## PC 32:3

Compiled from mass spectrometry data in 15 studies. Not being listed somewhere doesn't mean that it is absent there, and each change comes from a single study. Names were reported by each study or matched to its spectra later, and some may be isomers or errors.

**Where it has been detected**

• root (Arabidopsis thaliana)	2 studies
• blood plasma (Homo sapiens)	2 studies
• blood serum (Homo sapiens)	2 studies
• seed (Arabidopsis thaliana)	1 study
• shoot (Arabidopsis thaliana)	1 study
• wing (Bombyx mori)	1 study
• young adult (Caenorhabditis elegans)	1 study
• neuroblastoma PDX-derived organoid cells (Homo sapiens)	1 study
• blood plasma (Macaca fascicularis with Plasmodium knowlesi)	1 study
• bone marrow plasma (Macaca fascicularis with Plasmodium knowlesi)	1 study
• blood plasma (Macaca mulatta with Plasmodium knowlesi)	1 study
• alveolar macrophages (Mus musculus)	1 study
• ovary (Mytilus edulis)	1 study
• testis (Mytilus edulis)	1 study
• blood plasma (Rattus norvegicus)	1 study

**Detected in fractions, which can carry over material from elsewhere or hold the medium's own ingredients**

• bone marrow, blood plasma (Macaca mulatta with Plasmodium knowlesi)	1 study

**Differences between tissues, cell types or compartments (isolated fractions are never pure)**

• ovary vs testis, in Mytilus edulis: 3.3-fold higher (n=43)